# PE O-32:1

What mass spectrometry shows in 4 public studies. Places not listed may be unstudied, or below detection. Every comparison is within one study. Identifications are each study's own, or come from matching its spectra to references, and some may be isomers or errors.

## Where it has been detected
  CHO-K1 cells (Cricetulus griseus)	1 study
  neuroblastoma PDX-derived organoid cells (Homo sapiens)	1 study
  inner ear (Mus musculus)	1 study
  brown adipose tissue (Mus musculus)	1 study